**Small molecules in serum of healthy male Wistar rats (positive-ion LC-MS)**

Serum was drawn from the abdominal aorta of untreated male Wistar rats that served as controls in a study of lung injury caused by intratracheal lipopolysaccharide. Metabolites were extracted with methanol and acetonitrile and profiled by untargeted reversed-phase LC-MS/MS in positive-ion mode, which favours amino acids, choline-containing lipids and acylcarnitines.

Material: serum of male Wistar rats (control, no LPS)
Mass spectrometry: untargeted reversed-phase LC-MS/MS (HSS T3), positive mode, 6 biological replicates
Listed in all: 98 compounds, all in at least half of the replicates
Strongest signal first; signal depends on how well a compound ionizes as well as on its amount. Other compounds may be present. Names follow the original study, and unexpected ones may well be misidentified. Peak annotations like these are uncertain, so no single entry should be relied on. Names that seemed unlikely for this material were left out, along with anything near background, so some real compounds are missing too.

| rank | compound |
| --- | --- |
| 1 | Phenylalanine |
| 2 | Tryptophan |
| 3 | LPC 20:4 |
| 4 | LPC 16:0 |
| 5 | Tyrosine |
| 6 | Xanthine |
| 7 | PC 18:1_18:1 |
| 8 | Choline |
| 9 | PC 16:0_18:2 |
| 10 | LPC 16:1 |
| 11 | Creatinine |
| 12 | LPC 22:6 |
| 13 | Nicotinamide |
| 14 | Creatine |
| 15 | Arginine |
| 16 | Methionine |
| 17 | LPC 14:0 |
| 18 | Cholesterol |
| 19 | Pipecolic acid |
| 20 | Isoleucine |
| 21 | Deoxycholic acid |
| 22 | Kynurenine |
| 23 | S1P |
| 24 | Serotonin |
| 25 | PC 18:0_18:2 |
| 26 | 3-Hydroxy-3-methylglutaric acid |
| 27 | Hippuric acid |
| 28 | Proline |
| 29 | LPC 18:1 |
| 30 | PC 18:1_18:2 |
| 31 | PC 18:0_20:4 |
| 32 | Methionine sulfoxide |
| 33 | LPC 15:0 |
| 34 | Alanine |
| 35 | Phenylacetylglycine |
| 36 | CAR 2:0 |
| 37 | PC 16:0_16:0 |
| 38 | Histidine |
| 39 | Pyroglutamic acid |
| 40 | Cholic acid |
| 41 | LPC 18:3 |
| 42 | Pantothenic acid |
| 43 | Aconitic acid |
| 44 | Cystathionine |
| 45 | LPC 20:5 |
| 46 | Sphinganine |
| 47 | PC 18:2_18:2 |
| 48 | Pyridoxamine |
| 49 | Carnitine |
| 50 | Corticosterone |
| 51 | PC 16:0_22:6 |
| 52 | Uric acid |
| 53 | Glycine |
| 54 | 3-Methylcrotonylglycine |
| 55 | CAR 14:1 |
| 56 | PC 18:0_22:6 |
| 57 | CAR 5:0 |
| 58 | Serine |
| 59 | 4-Hydroxyphenylpyruvic acid |
| 60 | Ornithine |
| 61 | Pyridoxine |
| 62 | CAR 14:0 |
| 63 | PC 16:0_18:1 |
| 64 | LPC 20:3 |
| 65 | CAR 16:0 |
| 66 | LPC 22:5 |
| 67 | LPC 18:2 |
| 68 | 2-Hydroxyisobutyric acid |
| 69 | 4-Guanidinobutanoic acid |
| 70 | CAR 4:0 |
| 71 | Trigonelline |
| 72 | Phenyllactic acid |
| 73 | Indolelactic acid |
| 74 | PC O-16:0/20:4 |
| 75 | Indoleacrylic acid |
| 76 | CAR 18:1 |
| 77 | Phosphoethanolamine |
| 78 | CAR 6:0 |
| 79 | CAR 18:2 |
| 80 | Hypotaurine |
| 81 | CAR 16:1 |
| 82 | 5'-Methylthioadenosine |
| 83 | 3-Methylhistidine |
| 84 | LPC O-16:0 |
| 85 | Glutaric acid |
| 86 | LPE 16:0 |
| 87 | LPC 17:0 |
| 88 | Trimethylamine N-oxide |
| 89 | PC P-18:0/20:4 |
| 90 | Bilirubin |
| 91 | Anthranilic acid |
| 92 | Taurine |
| 93 | Glycerol 3-phosphate |
| 94 | gamma-Glu-Val |
| 95 | LPC P-16:0 |
| 96 | Cer 18:1;O2/16:0 |
| 97 | Tauroursodeoxycholic acid |
| 98 | Pro-Ala |

Aromatic amino acids (phenylalanine, tryptophan, tyrosine) and lysophosphatidylcholines such as LPC 20:4 and LPC 16:0 lead the list. Choline, creatine, creatinine and a series of short- to long-chain acylcarnitines are also detected, along with the rodent glucocorticoid corticosterone.